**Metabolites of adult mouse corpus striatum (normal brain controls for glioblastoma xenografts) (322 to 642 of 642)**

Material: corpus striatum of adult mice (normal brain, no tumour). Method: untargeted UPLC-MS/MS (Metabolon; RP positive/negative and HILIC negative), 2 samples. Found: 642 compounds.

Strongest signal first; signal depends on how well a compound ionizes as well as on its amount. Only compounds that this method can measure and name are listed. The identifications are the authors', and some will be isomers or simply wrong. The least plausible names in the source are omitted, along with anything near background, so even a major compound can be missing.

rank	name
322	1-Methyl-5-imidazolelactic acid
323	SM 18:0;O2/22:0 (tentative)
324	1,5-Anhydroglucitol
325	2-Hydroxyglutaric acid
326	Cer 18:0;O2/18:0 (tentative)
327	2-Hydroxypalmitic acid
328	EPA
329	Dihydroxyacetone phosphate
330	N-Palmitoyltaurine
331	CAR 22:4 (tentative)
332	Dehydroascorbic acid
333	LPC 18:2
334	PI 16:0_18:1 (tentative)
335	CAR 3:0;DC
336	PE 18:1_18:2 (tentative)
337	Desmosterol
338	Sarcosine
339	Ethylmalonic acid
340	UDP-galactose
341	3-Hydroxyadipic acid
342	2-Methylcitric acid or Homocitric acid
343	N6-Methyllysine
344	3-Methylcytidine
345	Allothreonine
346	Hexose diphosphate
347	PE 18:2_20:4 (tentative)
348	Glutaric acid
349	Glycerophosphoinositol (tentative)
350	Ribose
351	SM 18:1;O2/14:0 or SM 16:1;O2/16:0 (tentative)
352	3-Hydroxyisovaleric acid
353	N-Acetylalanine
354	FA 18:3
355	N6-Carboxymethyllysine
356	CAR 8:0
357	Methylsuccinic acid
358	5-Hydroxyindoleacetic acid
359	Chiro-inositol
360	N-Methylalanine
361	LPE 18:0 (tentative)
362	LPG 16:0 (tentative)
363	2-Phosphoglyceric acid
364	Xanthosine
365	2-Hydroxybehenic acid
366	Stachydrine
367	Maleic acid
368	Coenzyme A
369	Glycerophosphoserine (tentative)
370	PC 18:2_18:2
371	CAR 22:1 (tentative)
372	PE P-16:0/18:2 (tentative)
373	CAR 18:2 (tentative)
374	LPS 18:1
375	S-Adenosylhomocysteine
376	N-Arachidonoyl taurine
377	CAR 17:0 (tentative)
378	Benzoic acid
379	Succinylcarnitine
380	FA 22:2
381	NAD+
382	Retinol
383	Galactosylhydroxylysine
384	Pseudouridine
385	S-Lactoylglutathione
386	2-Hydroxynervonic acid (tentative)
387	GDP
388	N-Stearoyltaurine
389	Mannonic acid (tentative)
390	Sedoheptulose 7-phosphate
391	4-Acetamidobutanoic acid
392	FA 24:6
393	Fructose
394	Tartronic acid
395	Caprylic acid
396	Acetylglycine
397	3-Amino-2-piperidone
398	Nicotinamide N-oxide
399	Arabinose
400	NMN
401	N-Palmitoyl serine
402	CAR 22:6 (tentative)
403	Capric acid
404	Pyruvic acid
405	CAR 20:2 (tentative)
406	PC 14:0_20:4 (tentative)
407	N-Oleoyl taurine
408	Cholest-4-en-3-one
409	MG 20:3
410	Galactonic acid
411	1-Pyrroline-5-carboxylic acid
412	CAR 9:0
413	Picolinic acid
414	Palmitoleoyl ethanolamide (tentative)
415	Adenylosuccinic acid
416	Heme
417	Phosphocreatine
418	Palmitoylcholine
419	Cer 18:2;O2/16:0 (tentative)
420	Gly-Leu
421	Galactose 1-phosphate
422	LPC 24:0
423	CAR 20:3 (tentative)
424	Ribose 5-phosphate
425	N-Acetylglucosamine 6-phosphate
426	DG 16:0_18:1 (tentative)
427	MG 20:2
428	N-Acetyl-beta-alanine
429	Pyridoxamine 5'-phosphate
430	Cystine
431	Anandamide
432	CMP-N-acetylneuraminic acid
433	N-Methylproline
434	Guanidinoethyl sulfonate
435	Methylguanidine
436	gamma-Glu-Val
437	SM 33:1;O2 (tentative)
438	Linoleoyl ethanolamide
439	Carboxyethyl-GABA
440	Pi-Methylimidazoleacetic acid
441	3-Methylglutaconic acid
442	N-Acetyltaurine
443	LPG 18:1 (tentative)
444	SM 18:1;O2/16:0;O (tentative)
445	PC P-16:0/16:1 (tentative)
446	Galactitol
447	Ribitol
448	Riboflavin
449	Dihydrouridine
450	MG 14:0
451	7-Methylguanine
452	Pterin
453	CAR 6:0;OH
454	Pantetheine 4'-phosphate
455	3-Hydroxyhexanoic acid
456	CAR 15:0 (tentative)
457	Imidazolepropionic acid
458	LPG 18:0
459	gamma-Glu-Met
460	AICAR
461	Leu-Gly
462	Isocitric lactone
463	N-Acetylthreonine
464	Caproic acid
465	Putrescine
466	MG 22:6 (tentative)
467	Histamine
468	Dephospho-CoA
469	Phytosphingosine
470	CAR 16:0;OH
471	Cholesterol sulfate
472	Salicylic acid
473	Pantetheine
474	Docosahexaenoyl ethanolamide
475	N-Acetylasparagine
476	Guanidinosuccinic acid
477	Phosphoenolpyruvic acid
478	Tiglylcarnitine
479	Behenic acid (tentative)
480	Deoxyadenosine
481	N-Acetylmethionine sulfoxide
482	N-Formylmethionine
483	MG 17:1 (tentative)
484	N-Acetylhistidine
485	Thymidine
486	Erythritol
487	4-Hydroxybutyric acid
488	gamma-Glu-His
489	2'-O-Methylcytidine
490	S-(1,2-Dicarboxyethyl)glutathione
491	Fructoselysine
492	CAR 6:0
493	Formiminoglutamic acid
494	CAR 18:1;OH
495	Prostaglandin F2alpha
496	gamma-Glu-Ala
497	CAR 8:0;OH
498	FAD
499	Succinyladenosine
500	gamma-Glu-Tyr
501	N-Oleoyl serine
502	N6-Methyladenosine
503	LPE 18:2 (tentative)
504	4-Pyridoxic acid
505	GTP
506	N-Stearoylserine (tentative)
507	Palmitoyl-CoA
508	N2,N2-Dimethylguanosine
509	Homostachydrine (tentative)
510	N-Acetylglucosamine 1-phosphate
511	FA 16:2
512	gamma-Glu-Lys
513	DG 18:1_18:1 (tentative)
514	FA 14:2 (tentative)
515	Pyridoxal 5'-phosphate
516	2-Hydroxy-4-(methylthio)butanoic acid
517	CAR 10:0;OH
518	Anserine
519	3,4-Dihydroxybutyric acid
520	UDP-glucuronic acid
521	Uric acid
522	gamma-Glu-Phe
523	Gly-Val
524	MG 20:3 (tentative)
525	Phe-Gly
526	Biliverdin
527	Leu-Gln (tentative)
528	6-Oxopiperidine-2-carboxylic acid
529	Hydroxytrimethyllysine (tentative)
530	Urocanic acid
531	CAR 6:0;DC
532	Indolelactic acid
533	3-Ureidopropionic acid
534	Mannose
535	N-Acetylphenylalanine
536	Adenosine 2'-phosphate
537	6-keto-Prostaglandin F1alpha
538	SM 18:2;O2/18:1 (tentative)
539	3-Methyl-2-oxobutanoic acid
540	MG 20:2 (tentative)
541	LPG 18:2 (tentative)
542	Deoxyuridine
543	gamma-Glu-Ile (tentative)
544	CAR 12:1
545	o-Tyrosine
546	LPS 16:0 (tentative)
547	Xanthosine 5'-monophosphate
548	Ribulose or Xylulose
549	MG 15:0
550	Leu-Ala
551	epsilon-(gamma-Glutamyl)lysine
552	Ophthalmic acid
553	Oxindolylalanine
554	S-Carboxymethylcysteine
555	1-Ribosylimidazoleacetic acid (tentative)
556	Indole-3-carboxaldehyde
557	1-Carboxyethylvaline
558	S-Methylglutathione
559	1-Carboxyethylphenylalanine
560	Adenosine 3',5'-diphosphate
561	FMN
562	2-Hydroxy-3-methylbutyric acid
563	S1P
564	Thiamine pyrophosphate
565	O-Sulfotyrosine
566	N-Glycolylneuraminic acid
567	ADP-ribose
568	Acetyl-CoA
569	13-HODE or 9-HODE
570	Dimethyl sulfone
571	N-Acetyltyrosine
572	3-Hydroxydecanoic acid
573	1-Carboxyethylleucine
574	Dihydrouracil
575	Butyric acid or Isobutyric acid
576	gamma-Glu-Leu
577	gamma-Glu-Trp
578	cAMP
579	Biotin
580	gamma-Glu-Cit (tentative)
581	Mesaconic acid
582	3-Hydroxydodecanoic acid
583	Tyr-Gly
584	6-Phosphogluconic acid
585	S-Sulfocysteine
586	N1-Methyl-2-pyridone-5-carboxamide
587	Catechol sulfate
588	Indoxyl sulfate
589	N-Palmitoleoyltaurine (tentative)
590	3-Methoxytyrosine
591	Ile-Gly
592	GDP-fucose
593	Succinoyltaurine
594	2-Hydroxydecanoic acid
595	Azelaic acid
596	Phe-Ala
597	N-Acetylleucine
598	Prostaglandin E2
599	3-Methylhistidine
600	N-Linoleoyltaurine (tentative)
601	Sebacic acid
602	N6-Acetyllysine
603	CAR 4:1
604	1-Carboxyethyltyrosine
605	5-Hydroxylysine
606	2-Hydroxylauric acid
607	3-Hydroxyoctanoic acid
608	5-Methylthioribose (tentative)
609	N-Acetylisoleucine
610	2,3-Dihydroxyisovaleric acid
611	Indole-3-propionic acid
612	Phenyllactic acid
613	Val-Gly
614	Hippuric acid
615	4-Hydroxyphenylpyruvic acid
616	5-Methylcytidine
617	N-Palmitoylglycine
618	N-Acetylvaline
619	N2-Acetyllysine
620	2-Hydroxyoctanoic acid
621	1-Carboxyethylisoleucine
622	Cysteinesulfinic acid
623	N-Acetylcarnosine
624	N6-Carbamoylthreonyladenosine
625	2-Hydroxy-3-methylpentanoic acid
626	Ala-Leu
627	FA 12:2 (tentative)
628	Ketoleucine
629	Hexadecanedioic acid
630	Deoxycytidine
631	Undecanedioic acid
632	Deoxyinosine
633	CDP
634	2-Hydroxyisocaproic acid
635	5-Methyluridine
636	3'-AMP
637	Dodecanedioic acid
638	7alpha-Hydroxy-3-oxo-4-cholestenoic acid
639	3-Methyl-2-oxovaleric acid
640	2'-O-Methyluridine
641	2-Hydroxycaproic acid
642	Octadecanedioic acid